**Apolar lipids of wild-type Arabidopsis seedling shoots (positive ion mode)**

Shoots of 14-day-old wild-type Col-0 Arabidopsis seedlings were grown in vitro on medium containing DMSO as a mock treatment. They were extracted with hot isopropanol and chloroform/methanol/water. The apolar fraction was profiled by reversed-phase LC-MS/MS in positive ion mode, with intensities normalized to the weight of extracted material.

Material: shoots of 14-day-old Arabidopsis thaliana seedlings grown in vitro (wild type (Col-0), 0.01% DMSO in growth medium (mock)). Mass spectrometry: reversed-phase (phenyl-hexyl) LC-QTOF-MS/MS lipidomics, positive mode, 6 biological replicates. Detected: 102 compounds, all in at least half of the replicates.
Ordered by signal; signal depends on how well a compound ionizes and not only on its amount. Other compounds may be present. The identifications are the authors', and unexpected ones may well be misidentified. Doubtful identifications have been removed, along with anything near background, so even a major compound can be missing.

  MGDG 16:3_18:3
  PC 36:6
  PC 36:2
  PC 36:3
  PC 34:1
  MGDG 18:3_18:3
  TG 18:2_18:3_18:3
  MGDG 16:2_18:3
  TG 18:2_18:2_18:2
  DGDG 18:3_18:3
  DG 16:0_18:2
  SE 29:1/18:3
  TG 18:3_18:3_18:3
  TG 18:2_18:2_18:3
  TG 16:0_18:2_18:3
  DGDG 16:3_18:3
  MGDG 16:1_18:3
  DG 18:2_18:3
  PC 34:4
  DG 18:2_18:2
  PG 16:0_18:3
  MGDG 18:2_18:3
  MGDG 16:0_18:3
  TG 16:0_18:2_18:2
  TG 18:1_18:2_18:2
  PG 16:1_18:3
  MGDG 16:0_18:1
  GlcCer 18:1;O3/16:0;O
  MGDG 18:2_18:2
  DG 18:3_18:3
  SE 28:1/18:2
  PE 16:0_18:2
  GlcCer 18:1;O3/24:1;O
  PE 18:2_18:3
  PC 36:1
  PE 18:2_18:2
  GlcCer 18:1;O3/24:0;O
  DG 18:1_18:2
  PC 32:1
  DG 18:0_18:2
  SQDG 18:3_18:3
  HexCer 18:1;O3/22:0;O
  SQDG 16:0_18:3
  TG 16:0_18:1_18:2
  TG 18:2_18:3_20:1
  TG 18:3_18:3_20:1
  DG 18:0_18:3
  MG 18:0
  PC 32:2
  TG 16:0_16:0_18:3
  TG 18:1_18:2_20:1
  PE 16:0_18:3
  MG 16:0
  LPC 18:2
  TG 16:0_16:0_18:2
  DGDG 16:0_18:3
  DGDG 18:2_18:3
  TG 18:2_18:2_20:1
  LPC 18:3
  alpha-Tocopherol
  TG 18:1_18:1_20:1
  TG 18:2_20:1_20:1
  DGDG 16:0_18:2
  Cer 18:1;O3/24:1;O
  ASG 29:1;O;Hex;FA 16:0
  Stigmasteryl glucoside
  ASG 29:1;O;Hex;FA 18:3
  LPC 16:0
  PE 18:1_18:2
  TG 18:1_20:1_20:1
  TG 16:0_18:1_20:1
  DGDG 16:0_18:1
  MGMG 16:3
  Campesterol glucoside
  ASG 29:1;O;Hex;FA 18:2
  TG 16:0_16:0_18:1
  DGDG 16:1_18:3
  MGMG 18:3
  PE 18:0_18:2
  beta-Sitosterol
  DG 16:1_18:3
  SE 29:1/18:1
  PC 32:0
  SE 29:1/16:0
  PE 18:3_18:3
  Cer 18:1;O3/26:0;O
  DG 16:0_18:1
  PG 16:0_18:1
  MG 18:3
  DG 16:3_18:2
  DGDG 18:1_18:3
  Cer 18:1;O3/22:0;O
  MG 18:2
  PE 16:0_18:1
  DG 16:3_18:3
  LPC 18:1
  ASG 29:2;O;Hex;FA 16:0
  TG 16:0_18:2_20:1
  LPC 18:0
  TG 18:1_20:1_22:1
  SQDG 18:2_18:3
  LPE 18:2

Monogalactosyldiacylglycerol 16:3/18:3 leads the list, digalactosyldiacylglycerols and phosphatidylglycerol are prominent, and sulfoquinovosyl diacylglycerols are detected. This is the signature of chloroplast thylakoid membranes in a 16:3 plant such as Arabidopsis. Phosphatidylcholines, triacylglycerols and alpha-tocopherol are also detected.